Title: Ascorbic acid 3-sulfate

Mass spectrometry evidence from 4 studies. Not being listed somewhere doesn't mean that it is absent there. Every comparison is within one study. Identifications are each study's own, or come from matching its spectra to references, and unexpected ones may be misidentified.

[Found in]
blood plasma (Homo sapiens): 2 studies
blood serum (Mus musculus): 1 study
blood serum (Rattus norvegicus): 1 study